Hydroxyglutaric acid

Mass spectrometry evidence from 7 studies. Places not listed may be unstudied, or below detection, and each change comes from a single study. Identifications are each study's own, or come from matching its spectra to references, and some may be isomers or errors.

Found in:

- feces (Mus musculus) | 2 studies
- feces (Homo sapiens) | 1 study
- blood plasma (Homo sapiens) | 1 study
- acute myeloid leukemia cells (Mus musculus) | 1 study
- blood serum (Mus musculus) | 1 study
- Hoxb8-ER immortalized myeloid progenitors (Mus musculus) | 1 study
- leaf (Withania somnifera) | 1 study

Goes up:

- Hoxb8-ER conditionally immortalized granulocyte-monocyte progenitor (GMP) clones from mouse bone marrow, grown with SCF; Sox4 overexpression vs control: 7.9× (n=3)
- Hoxb8-ER conditionally immortalized granulocyte-monocyte progenitor (GMP) clones from mouse bone marrow, grown with SCF; Sox4 overexpression with Tet2 knockout vs control: 6.9× (n=3)